CAR 20:1

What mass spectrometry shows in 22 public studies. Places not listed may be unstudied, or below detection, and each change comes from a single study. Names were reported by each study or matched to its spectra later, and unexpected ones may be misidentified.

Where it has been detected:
blood plasma (Homo sapiens); 5 studies
blood serum (Homo sapiens); 2 studies
liver (Mus musculus); 2 studies
feces (Homo sapiens); 1 study
skeletal muscle (Homo sapiens); 1 study
esophageal squamous cell carcinoma cells (Homo sapiens); 1 study
colon (Macaca fascicularis); 1 study
jejunum (Mus musculus); 1 study
heart ventricle (Mus musculus); 1 study
lens fiber cells (Mus musculus); 1 study
epididymal white adipose tissue (Mus musculus); 1 study
skeletal muscle (Mus musculus); 1 study
blood serum (Mus musculus); 1 study
visceral white adipose tissue (Mus musculus); 1 study
eye (Mus musculus); 1 study
heart left ventricle (Mus musculus); 1 study
myocardium (Rattus norvegicus); 1 study
blood plasma (Rattus norvegicus); 1 study
liver (Rattus norvegicus); 1 study
heart (Sus scrofa); 1 study

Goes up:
heart ventricle tissue of mice; high-fat diet vs chow, wild type at 4 months: 1.7-fold (n=10)
heart ventricle tissue of mice; high-fat diet vs chow, ob/ob at 2 months: 1.9-fold (n=10)

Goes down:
liver of female mice fed a high-fat, high-fructose, cholesterol-rich diet; hepatocyte PGC-1α4 overexpression vs Alb-Cre control, females on MASLD diet: 3.2-fold (n=10)
liver of male mice fed a high-fat, high-fructose, cholesterol-rich diet; hepatocyte PGC-1α4 overexpression vs Alb-Cre control, males on MASLD diet: 2.6-fold (n=11)